**Polar metabolites across five Streptococcus pyogenes strains in RPMI 1640 and in human serum**

Five clinical isolates of Streptococcus pyogenes were used: HKU419 and 5448 (both M1T1), SP444 (M4), PS006 (M28) and PS003 (M77). Each was grown overnight in rich broth, pelleted, and held either in RPMI 1640 medium or for 2 h in pooled human serum, which stands in for the bloodstream during sepsis. Cells were then quenched in cold PBS, washed and extracted, and their polar metabolites were measured by HILIC LC–MS in negative ion mode.

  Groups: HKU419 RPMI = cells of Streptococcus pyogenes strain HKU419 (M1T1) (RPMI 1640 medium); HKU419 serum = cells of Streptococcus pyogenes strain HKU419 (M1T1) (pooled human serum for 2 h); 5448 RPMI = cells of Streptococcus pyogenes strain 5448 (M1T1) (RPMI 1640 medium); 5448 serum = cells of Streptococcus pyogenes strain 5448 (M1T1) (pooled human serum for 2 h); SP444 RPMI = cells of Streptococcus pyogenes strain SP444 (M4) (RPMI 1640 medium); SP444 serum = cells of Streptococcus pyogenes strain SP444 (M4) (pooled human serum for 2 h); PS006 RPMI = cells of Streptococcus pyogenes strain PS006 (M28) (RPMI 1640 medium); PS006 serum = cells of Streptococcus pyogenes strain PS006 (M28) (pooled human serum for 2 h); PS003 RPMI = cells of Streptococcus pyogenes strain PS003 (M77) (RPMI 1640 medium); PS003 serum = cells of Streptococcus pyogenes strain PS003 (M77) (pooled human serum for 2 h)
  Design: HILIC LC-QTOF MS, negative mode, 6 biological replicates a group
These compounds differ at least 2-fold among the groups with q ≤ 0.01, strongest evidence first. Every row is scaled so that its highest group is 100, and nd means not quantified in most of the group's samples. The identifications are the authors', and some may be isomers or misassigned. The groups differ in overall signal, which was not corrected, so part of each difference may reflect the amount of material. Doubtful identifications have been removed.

Compound,HKU419 RPMI,HKU419 serum,5448 RPMI,5448 serum,SP444 RPMI,SP444 serum,PS006 RPMI,PS006 serum,PS003 RPMI,PS003 serum
3-Phosphoglyceric acid,34,<1,34,<1,5,<1,72,<1,100,<1
Carbamoylaspartic acid,<1,<1,<1,<1,100,<1,<1,<1,<1,<1
UDP-N-acetylglucosamine,74,1,61,1,48,3,55,1,100,5
Phosphoenolpyruvic acid,19,<1,17,<1,6,<1,41,<1,100,<1
Pyroglutamic acid,72,26,100,12,37,18,94,10,20,1
Orotic acid,6,<1,8,<1,100,1,6,<1,2,<1
Pantothenic acid,68,5,40,3,62,14,34,3,100,4
Glyceric acid,74,14,81,10,70,34,74,4,100,2
Glycine,42,7,26,3,100,75,58,4,55,7
Threonine,47,9,28,3,100,78,59,7,58,8
Methionine,44,10,45,7,53,28,100,8,81,9
Tyrosine,16,8,14,3,53,100,31,11,25,14
Serine,6,4,8,3,4,4,100,4,5,4
Uracil,7,2,9,2,100,3,7,2,4,2
UDP,74,10,100,12,70,35,74,15,71,14
Tryptophan,10,100,14,56,7,37,4,67,9,56
Histidine,15,100,17,57,14,68,13,49,17,77
AMP,69,94,99,100,31,14,16,71,16,44
Coenzyme A,71,16,53,12,35,9,36,13,100,14
Phenylalanine,16,16,13,9,40,100,22,17,21,21
dUMP,58,11,100,12,32,27,8,11,15,13
Valine,7,10,8,2,10,100,12,6,19,10
Guanine,31,10,44,10,28,25,79,13,100,19
ADP,76,31,100,34,79,11,28,18,24,17
Proline,23,20,25,14,41,100,63,32,28,19
UMP,64,80,91,100,23,15,19,99,23,63
CMP,73,40,100,40,47,16,24,52,19,38
2-Oxoglutaric acid,37,25,80,22,100,4,11,69,65,35
Fructose,62,100,39,74,21,38,25,78,30,44
Asparagine,98,47,100,20,29,15,73,29,85,36
Guanosine,27,14,41,11,33,35,99,16,100,26
Ala-Gly,98,90,95,51,39,100,42,13,18,34
Alanine,9,31,18,27,13,100,13,31,17,42
dCMP,45,27,100,44,34,11,25,20,20,27
Glutamic acid,53,76,57,72,40,65,57,87,71,100
Thiamine pyrophosphate,85,43,86,41,35,39,66,43,100,41
GMP,50,24,100,38,20,16,43,46,31,51
Glutathione,84,35,80,29,66,24,100,31,68,26
Isoleucine,17,31,25,26,28,100,46,28,42,38
Maltose,72,24,77,27,34,26,100,25,34,28

3-Phosphoglycerate, phosphoenolpyruvate, UDP-N-acetylglucosamine and pantothenate are higher in every RPMI group than in the matching serum group, where 3-phosphoglycerate and phosphoenolpyruvate are close to zero; among RPMI groups the two glycolytic intermediates are lowest in SP444. The pyrimidine synthesis intermediates carbamoylaspartate and orotate, together with uracil, peak sharply in SP444 in RPMI, while tryptophan and histidine peak in serum-exposed HKU419. The two media differ in their amino acid content (alanine is supplied by serum but not by RPMI), so some amino acid differences may reflect what was available for uptake.